Urine small molecules before and after a strenuous hike in male wildland firefighters

Male wildland firefighters hiked hilly terrain for 45 minutes at a strenuous pace carrying 9-20 kg of gear, and urine was collected before and within minutes after the session. Urine was urease-treated and analysed by gas chromatography-mass spectrometry, with each firefighter serving as his own baseline. Intense exercise drives anaerobic glycolysis and breakdown of muscle adenine nucleotides, whose products can spill into urine.

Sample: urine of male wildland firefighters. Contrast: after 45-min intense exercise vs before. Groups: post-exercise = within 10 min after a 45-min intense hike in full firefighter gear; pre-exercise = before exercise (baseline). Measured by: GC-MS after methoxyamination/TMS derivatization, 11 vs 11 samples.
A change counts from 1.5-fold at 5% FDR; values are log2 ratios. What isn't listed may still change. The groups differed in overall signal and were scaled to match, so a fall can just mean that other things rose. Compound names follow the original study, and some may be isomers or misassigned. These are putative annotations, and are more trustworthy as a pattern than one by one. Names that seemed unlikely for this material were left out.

Of 94 compounds tested, 4 were higher and none lower in “post-exercise” than in “pre-exercise”.

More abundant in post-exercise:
• Hypoxanthine	+2.9, 11/11 agree
• Lactic acid	+1.3, 11/11 agree
• Pyruvic acid	+1.1, 10/11 agree
• Aconitic acid	+0.9, 11/11 agree

Hypoxanthine, an end product of ATP breakdown in working muscle, rises most, alongside lactic and pyruvic acid from glycolysis. Participants lost about 2% of body weight, mostly as fluid, so post-exercise urine is more concentrated; values were normalized to the sample median, which removes overall dilution but not shifts in what the kidney retains or excretes.